## PC 15:0_22:6

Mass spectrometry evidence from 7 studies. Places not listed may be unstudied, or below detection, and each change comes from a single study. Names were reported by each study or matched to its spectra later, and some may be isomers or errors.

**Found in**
- blood plasma (Homo sapiens) — 2 studies
- liver (Mus musculus) — 2 studies
- kidney marrow (Danio rerio) — 1 study
- cultured cells (Emiliania huxleyi) — 1 study
- colon (Mus musculus) — 1 study